**Polar metabolites in human MDA-MB-231 breast cancer cells grown in full medium**

MDA-MB-231 is a triple-negative human breast cancer cell line that lacks argininosuccinate synthase 1 (ASS1), the enzyme that makes argininosuccinate from citrulline and aspartate, so it cannot make its own arginine and depends on arginine from the medium. These cells were grown in standard DMEM with serum, which contains arginine, and served as the unstarved reference in a study of how arginine withdrawal kills such cells. That study found that arginine starvation induces asparagine synthetase (ASNS), which depletes aspartate and drives cell death, challenging the usual view of ASNS as a protective, homeostatic response. Intracellular polar metabolites were extracted in cold methanol and measured by hydrophilic-interaction liquid chromatography with high-resolution mass spectrometry.

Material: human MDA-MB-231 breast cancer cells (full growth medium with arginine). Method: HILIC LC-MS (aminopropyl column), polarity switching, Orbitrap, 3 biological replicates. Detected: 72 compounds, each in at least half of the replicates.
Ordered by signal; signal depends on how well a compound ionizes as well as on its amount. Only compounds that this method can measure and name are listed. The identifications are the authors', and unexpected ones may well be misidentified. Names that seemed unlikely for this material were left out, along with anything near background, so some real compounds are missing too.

Proline
Creatine
CAR 2:0
Glutathione
Glucose
Phosphocholine
Fructose
Citric acid
Carnitine
Creatinine
Glutamine
Glutamic acid
Choline
Lactic acid
5'-Methylthioadenosine
Adenosine
Malic acid
Alanine
Sorbitol
Acetylcholine
ATP
Arginine
Aspartic acid
4-Hydroxyproline
Fructose 1,6-bisphosphate
Glycine
ADP
Dimethylglycine
Glutathione disulfide
Serine
Uracil
Aconitic acid
N-Acetylhexosamine
Cytidine
Guanosine
Gluconic acid
Hypoxanthine
GDP
Phosphocreatine
Inosine
CTP
Thymine
CDP
3-Phosphoglyceric acid
Glycerol
Thymidine
Glyceraldehyde 3-phosphate
Dihydroxyacetone phosphate
Phosphoethanolamine
Citrulline
Asparagine
2-Hydroxyglutaric acid
N-Acetylglucosamine 6-phosphate
Cystathionine
Deoxycytidine
UDP
GMP
Deoxyuridine
5'-Deoxyadenosine
4-Hydroxyphenyllactic acid
Phosphoenolpyruvic acid
Dihydroorotic acid
Acetyl-CoA
dCTP
Sedoheptulose 7-phosphate [detected in 2 of 3]
dCDP
Ribose 5-phosphate
CDP-choline
Uridine
2-Oxoadipic acid [detected in 2 of 3]
IMP [detected in 2 of 3]
Orotidine [detected in 2 of 3]

Proline, creatine, acetylcarnitine (CAR 2:0) and glutathione lead the list, followed by glucose, phosphocholine and citrate, a mix of amino acids, energy buffers, redox and membrane-lipid precursors. Arginine is detected in these fed cells. Citrulline and asparagine rank low, while aspartate sits higher, which is relevant given that aspartate and asparagine synthesis are central to how these cells respond to arginine loss.